TG 18:1_28:0

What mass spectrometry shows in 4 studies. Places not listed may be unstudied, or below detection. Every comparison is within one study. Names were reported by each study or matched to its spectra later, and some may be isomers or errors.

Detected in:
* N/TERT-1 cells (Homo sapiens) [1 study]
* breast cancer cell lines (Homo sapiens) [1 study]
* EO771 cells (Mus musculus) [1 study]

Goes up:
* lymphatic endothelial cell ablation (Lyve1-DTA) vs Lyve1-tdTomato control, both after tooth extraction, in upper jaw bone around the first molar extraction site of 10-week-old mice: 1.9× (n=6)